== Shoot metabolites of Lotus japonicus after stepwise acclimation to 150 mM NaCl ==

This is the highest dose of a gradual salt regime: soil-grown Lotus japonicus Gifu received 50 mM NaCl from day 8, 100 mM from day 12 and 150 mM from day 16, with harvest at day 28. Controls were irrigated with the same nutrient solution without NaCl. Polar shoot extracts were analysed by gas chromatography–mass spectrometry.

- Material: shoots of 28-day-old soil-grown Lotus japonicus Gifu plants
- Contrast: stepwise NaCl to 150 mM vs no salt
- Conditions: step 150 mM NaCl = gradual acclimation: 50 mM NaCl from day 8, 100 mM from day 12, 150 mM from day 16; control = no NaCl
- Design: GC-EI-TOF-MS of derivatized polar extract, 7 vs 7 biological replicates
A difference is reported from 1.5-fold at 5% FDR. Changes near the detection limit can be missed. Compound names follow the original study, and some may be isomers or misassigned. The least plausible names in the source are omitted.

Of 59 compounds tested, 10 were higher and 13 lower in “step 150 mM NaCl” than in “control”.

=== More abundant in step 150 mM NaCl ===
{"Molecule": "Proline", "Factor": "25-fold", "Consistent replicates": "7/7"}
{"Molecule": "Pipecolic acid", "Factor": "10-fold", "Consistent replicates": "7/7"}
{"Molecule": "4-O-Methyl-myo-inositol", "Factor": "6.1-fold", "Consistent replicates": "7/7"}
{"Molecule": "Serine", "Factor": "5.7-fold", "Consistent replicates": "7/7"}
{"Molecule": "Threonine", "Factor": "2.4-fold", "Consistent replicates": "7/7"}
{"Molecule": "Glycine", "Factor": "2.4-fold", "Consistent replicates": "7/7"}
{"Molecule": "Maltose", "Factor": "2.1-fold", "Consistent replicates": "7/7"}
{"Molecule": "myo-Inositol", "Factor": "1.9-fold", "Consistent replicates": "7/7"}
{"Molecule": "Trehalose", "Factor": "1.6-fold", "Consistent replicates": "7/7"}
{"Molecule": "Glycerol", "Factor": "1.5-fold", "Consistent replicates": "7/7"}

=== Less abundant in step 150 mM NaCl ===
{"Metabolite": "4-Hydroxycinnamic acid", "Factor": "5.4-fold", "Consistent replicates": "7/7"}
{"Metabolite": "Malic acid", "Factor": "3.9-fold", "Consistent replicates": "7/7"}
{"Metabolite": "Malonic acid", "Factor": "3.1-fold", "Consistent replicates": "7/7"}
{"Metabolite": "Phosphate", "Factor": "3-fold", "Consistent replicates": "7/7"}
{"Metabolite": "Glutamine", "Factor": "2.3-fold", "Consistent replicates": "7/7"}
{"Metabolite": "Citric acid", "Factor": "2.1-fold", "Consistent replicates": "7/7"}
{"Metabolite": "Fumaric acid", "Factor": "1.9-fold", "Consistent replicates": "7/7"}
{"Metabolite": "cis-Aconitic acid", "Factor": "1.8-fold", "Consistent replicates": "7/7"}
{"Metabolite": "Succinic acid", "Factor": "1.8-fold", "Consistent replicates": "7/7"}
{"Metabolite": "Spermidine", "Factor": "1.7-fold", "Consistent replicates": "6/7"}
{"Metabolite": "Xylose", "Factor": "1.7-fold", "Consistent replicates": "7/7"}
{"Metabolite": "Shikimic acid", "Factor": "1.6-fold", "Consistent replicates": "7/7"}
{"Metabolite": "Glutamic acid", "Factor": "1.5-fold", "Consistent replicates": "7/7"}

Proline rises about 25-fold, with pipecolic acid, 4-O-methyl-myo-inositol, serine, glycine, myo-inositol and trehalose also higher. The decreases include TCA-cycle acids (malic, citric, cis-aconitic, fumaric, succinic), 4-hydroxycinnamic acid, glutamine, glutamic acid and phosphate.